== Phosphothreonine ==

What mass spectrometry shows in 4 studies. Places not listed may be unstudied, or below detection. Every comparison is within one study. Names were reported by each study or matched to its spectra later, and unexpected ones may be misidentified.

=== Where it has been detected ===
  saliva (Homo sapiens): 1 study
  ISE6 cells (Ixodes scapularis): 1 study
  ISE6 cells (Ixodes scapularis with Anaplasma phagocytophilum): 1 study
  ISE6 cells (Ixodes scapularis with Borrelia burgdorferi): 1 study
  ISE6 cells (Ixodes scapularis with Rickettsia buchneri): 1 study
  placenta (Mus musculus): 1 study
  cultured cells (Saccharomyces cerevisiae): 1 study